Indoleacetylcarnitine

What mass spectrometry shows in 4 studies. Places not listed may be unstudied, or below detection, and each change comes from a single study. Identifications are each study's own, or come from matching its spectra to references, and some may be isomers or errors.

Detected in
- blood plasma (Homo sapiens)  3 studies
- blood serum (Rattus norvegicus)  1 study

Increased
- male vs female participants, mixed healthy and pediatric disease cohort, in human blood plasma (EDTA) from a pediatric hospital cohort: 1.6× (n=79)